== Hydroxybutyric acid ==

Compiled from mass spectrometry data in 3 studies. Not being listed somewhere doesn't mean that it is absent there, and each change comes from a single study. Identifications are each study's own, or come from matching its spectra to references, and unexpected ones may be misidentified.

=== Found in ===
• hemolymph (Glossina morsitans morsitans): 1 study
• acute myeloid leukemia cells (Mus musculus): 1 study
• Hoxb8-ER immortalized myeloid progenitors (Mus musculus): 1 study